**Peptostreptococcus stomatis intervention versus no intervention in mouse AOM/DSS colorectal tumours (positive-mode LC-MS)**

Female C57BL/6J mice with AOM/DSS-induced colorectal tumours were given Peptostreptococcus stomatis or no bacteria, and tumour metabolites were compared by untargeted positive-mode LC-MS. P. stomatis is an oral anaerobic bacterium found in excess in colorectal cancer and suspected to promote tumour growth.

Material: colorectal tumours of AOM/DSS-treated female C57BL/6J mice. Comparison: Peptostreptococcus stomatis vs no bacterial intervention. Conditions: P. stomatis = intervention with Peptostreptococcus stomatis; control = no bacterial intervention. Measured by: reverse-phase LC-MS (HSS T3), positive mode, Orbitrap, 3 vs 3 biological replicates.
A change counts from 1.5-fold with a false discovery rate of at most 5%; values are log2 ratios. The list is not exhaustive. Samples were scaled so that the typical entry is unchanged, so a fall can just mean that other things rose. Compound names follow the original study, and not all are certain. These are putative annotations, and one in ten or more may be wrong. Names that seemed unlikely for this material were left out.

Of 122 compounds tested, 6 were higher and 11 lower in “P. stomatis” than in “control”.

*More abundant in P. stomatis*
• Phenylacetylglycine — +2.2, q=0.008
• CAR 18:2 — +1.4, q=0.02
• LPC 15:0 — +1.3, q=0.05
• CAR 10:0 — +0.9, q=0.007
• LPC 18:1 — +0.8, q=0.03
• CAR 5:0 — +0.7, q=0.005

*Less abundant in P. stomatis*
• PC P-16:0_16:0 — -2.3, q=0.02
• PS 36:1 — -2.2, q=0.02
• FMN — -2.2, q=0.04
• Ala-Leu — -1.8, q=0.003
• PC 14:0_16:0 — -1.3, q=0.05
• Anserine — -1.2, q=0.02
• Glycerophosphocholine — -1.0, q=0.02
• Spermidine — -0.8, q=0.03
• Ornithine — -0.8, q=0.05
• Cadaverine — -0.7, q=0.03
• Cytosine — -0.7, q=0.03

Phenylacetylglycine rises most; it is the glycine conjugate of phenylacetic acid, which gut bacteria make from phenylalanine. Several acylcarnitines (CAR 18:2, 10:0, 5:0) are higher. Spermidine, ornithine and cadaverine are modestly lower, and FMN falls clearly.